## Lipids of aortic perivascular fat from wild-type Wuzhishan pigs (positive-ion mode)

Perivascular adipose tissue surrounding the aorta was collected from adult female Wuzhishan miniature pigs after a 24-hour fast. This fat depot sits against the vessel wall and can influence vascular tone and inflammation. Lipids were extracted with methyl tert-butyl ether and analysed by C30 reversed-phase LC-MS in positive-ion mode. These animals served as wild-type controls in a study of pigs lacking apolipoprotein E and the LDL receptor.

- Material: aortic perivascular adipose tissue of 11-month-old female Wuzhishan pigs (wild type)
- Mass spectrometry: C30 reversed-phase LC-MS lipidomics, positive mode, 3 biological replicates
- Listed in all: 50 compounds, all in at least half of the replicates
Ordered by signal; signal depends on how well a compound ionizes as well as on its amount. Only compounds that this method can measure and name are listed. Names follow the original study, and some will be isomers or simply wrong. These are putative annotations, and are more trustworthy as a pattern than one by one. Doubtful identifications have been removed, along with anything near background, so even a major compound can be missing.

| metabolite | found in |
| --- | --- |
| TG 18:2_18:2_18:2 | 3/3 |
| TG 16:1_18:1_18:1 | 3/3 |
| TG 16:0_18:1_18:1 | 3/3 |
| TG 18:1_18:2_18:2 | 3/3 |
| TG 18:0_18:2_18:2 | 3/3 |
| TG 18:2_18:2_18:3 | 3/3 |
| TG 16:1_16:1_18:1 | 3/3 |
| TG 16:1_16:1_18:0 | 3/3 |
| PC 18:0_18:2 | 3/3 |
| TG 18:2_18:2_20:1 | 3/3 |
| TG 16:0_16:1_16:1 | 3/3 |
| TG 17:0_18:1_18:1 | 3/3 |
| TG 17:1_18:1_18:1 | 3/3 |
| TG 17:1_18:1_18:2 | 3/3 |
| TG 16:0_16:0_18:1 | 3/3 |
| DG 18:1_18:2 | 3/3 |
| DG 16:0_18:0 | 3/3 |
| DG 18:2_18:2 | 3/3 |
| DG 16:0_16:0 | 3/3 |
| PE P-18:0_20:4 | 3/3 |
| SM 18:1;O2/18:0 | 3/3 |
| SM 18:1;O2/20:0 | 3/3 |
| DG 18:0_18:0 | 3/3 |
| GlcCer 18:1;O2/22:0 | 3/3 |
| PI 18:0_20:4 | 3/3 |
| Cer 18:1;O2/16:0 | 3/3 |
| Sphinganine | 3/3 |
| Cer 18:1;O2/18:0 | 3/3 |
| Cer 18:1;O2/22:0 | 3/3 |
| TG 16:0_16:0_17:0 | 3/3 |
| PE P-18:0/22:4 | 3/3 |
| LPG 16:0 | 3/3 |
| Cer 18:1;O2/23:0 | 3/3 |
| PS 18:0_20:4 | 3/3 |
| PC 14:0_18:2 | 3/3 |
| LPC 18:1 | 3/3 |
| LPE 20:4 | 3/3 |
| LPC 20:4 | 3/3 |
| Palmitoylethanolamide | 3/3 |
| CAR 14:0 | 3/3 |
| LPC 18:3 | 3/3 |
| CE 18:1 | 2/3 |
| LPC 16:1 | 3/3 |
| CAR 16:1 | 3/3 |
| CAR 2:0 | 3/3 |
| LPE 22:4 | 3/3 |
| LPG 18:0 | 3/3 |
| LPC 20:5 | 3/3 |
| CAR 14:1 | 3/3 |
| 2-Methylbutyrylcarnitine | 3/3 |

Triacylglycerols containing linoleic, oleic, palmitoleic and palmitic acids top the list, consistent with storage fat. Diacylglycerols, phosphatidylcholine, plasmalogen phosphatidylethanolamine and sphingomyelins form the next tier. Intensities reflect ionization efficiency as well as amount, so comparisons between lipid classes should be made cautiously.